Polar metabolites in human blood plasma from people without a tumour (ZIC-HILIC LC-MS)

Plasma was collected with EDTA from healthy adults recruited as no-tumour controls for a kidney cancer biomarker study. Samples were taken at no fixed time of day and with no requirement to fast. Polar small molecules were extracted with acetonitrile and water and measured by hydrophilic-interaction chromatography with high-resolution mass spectrometry.

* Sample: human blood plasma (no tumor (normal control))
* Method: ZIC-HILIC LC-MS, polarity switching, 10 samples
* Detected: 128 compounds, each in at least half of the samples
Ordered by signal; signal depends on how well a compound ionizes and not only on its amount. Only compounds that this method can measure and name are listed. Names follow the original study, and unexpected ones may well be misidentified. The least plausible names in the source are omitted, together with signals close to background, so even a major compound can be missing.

| rank | name |
| --- | --- |
| 1 | Lactic acid |
| 2 | Glutamine |
| 3 | Uric acid |
| 4 | Histidine |
| 5 | Betaine |
| 6 | Glutamic acid |
| 7 | Carnitine |
| 8 | Pyroglutamic acid |
| 9 | Tryptophan |
| 10 | Leucine |
| 11 | Alanine |
| 12 | Taurine |
| 13 | Phenylalanine |
| 14 | Ornithine |
| 15 | Threonine |
| 16 | Lysine |
| 17 | CAR 2:0 |
| 18 | Valine |
| 19 | Proline |
| 20 | Hypoxanthine |
| 21 | Tyrosine |
| 22 | Glucose |
| 23 | Bilirubin |
| 24 | Isoleucine |
| 25 | Citrulline |
| 26 | Ketoleucine |
| 27 | Serine |
| 28 | Arginine |
| 29 | 1-Methylhistidine |
| 30 | trans-4-Hydroxyproline |
| 31 | CMPF |
| 32 | Asparagine |
| 33 | Cysteinylglycine disulfide |
| 34 | Cystine |
| 35 | Phenol sulfate |
| 36 | Glycerophosphocholine |
| 37 | Glycine |
| 38 | Ergothioneine |
| 39 | 3-Methylhistidine |
| 40 | Aspartic acid |
| 41 | 2-Hydroxyisobutyric acid |
| 42 | Dimethylarginine |
| 43 | CAR 10:0 |
| 44 | Trimethylamine N-oxide |
| 45 | CAR 10:1 |
| 46 | Leu-Pro |
| 47 | CAR 18:2 |
| 48 | N6,N6,N6-Trimethyllysine |
| 49 | Catechol sulfate |
| 50 | Nicotinamide |
| 51 | Dihydroferulic acid |
| 52 | Uridine |
| 53 | Pipecolic acid |
| 54 | CAR 16:0 |
| 55 | N5-Acetylornithine |
| 56 | Hippuric acid |
| 57 | Guanidoacetic acid |
| 58 | 2-Methylbutyrylcarnitine |
| 59 | N6,N6-Dimethyllysine |
| 60 | Glyceric acid |
| 61 | CAR 12:1 |
| 62 | Creatine |
| 63 | Paraxanthine |
| 64 | Phenylacetylglutamine |
| 65 | CAR 14:2 |
| 66 | CAR 6:0 |
| 67 | Homoarginine |
| 68 | Sphinganine |
| 69 | Stearic acid |
| 70 | gamma-Glu-Leu |
| 71 | gamma-Glu-Gln |
| 72 | Pro-Hyp |
| 73 | Caffeine |
| 74 | CAR 16:1 |
| 75 | N-Acetylalanine |
| 76 | Phosphocholine |
| 77 | Dihydrouridine |
| 78 | N-Acetyllysine |
| 79 | Butyric acid |
| 80 | 3-Hydroxybutyrylcarnitine |
| 81 | Anthranilic acid |
| 82 | Cortisol |
| 83 | Methionine sulfoxide |
| 84 | Glycolic acid |
| 85 | Guanidinosuccinic acid |
| 86 | Arabitol |
| 87 | Homovanillic acid |
| 88 | 2-Oxobutanoic acid |
| 89 | Acetylglycine |
| 90 | Adipic acid |
| 91 | N-Acetylneuraminic acid |
| 92 | Allantoin |
| 93 | Homocitrulline |
| 94 | Glucuronic acid |
| 95 | Docosapentaenoic acid |
| 96 | CAR 14:1;OH |
| 97 | 4-Vinylphenol sulfate |
| 98 | N-Acetylarginine |
| 99 | Cholic acid |
| 100 | Sebacic acid |
| 101 | Glycerophosphoinositol |
| 102 | 4-Ethylphenyl sulfate |
| 103 | Dimethylguanosine |
| 104 | Creatine riboside |
| 105 | 4-Pyridoxic acid |
| 106 | N-Acetylspermidine |
| 107 | Dodecanedioic acid |
| 108 | Suberic acid |
| 109 | CAR 14:0;OH |
| 110 | Cystathionine |
| 111 | N-Formylmethionine |
| 112 | 4-Guanidinobutanoic acid |
| 113 | S-Cysteinosuccinic acid |
| 114 | N-Acetylasparagine |
| 115 | Methionine |
| 116 | Dihydroferulic acid 4-O-sulfate |
| 117 | N-Acetyltryptophan |
| 118 | Thymine |
| 119 | Inosine |
| 120 | N6-Methyllysine |
| 121 | 5-Hydroxylysine |
| 122 | N-Acetylleucine |
| 123 | gamma-Glu-Met |
| 124 | Imidazoleacetic acid |
| 125 | 1,7-Dimethyluric acid |
| 126 | N-Acetylputrescine |
| 127 | Behenic acid |
| 128 | Serotonin |

The strongest signals come from lactate, glutamine, uric acid and the common amino acids, with acetylcarnitine, betaine and carnitine also prominent. Diet- and microbe-derived compounds such as hippuric acid, phenol sulfates, caffeine and paraxanthine are detected at lower intensity. Intensities reflect ionization efficiency as well as amount, so ranks are not a direct measure of concentration.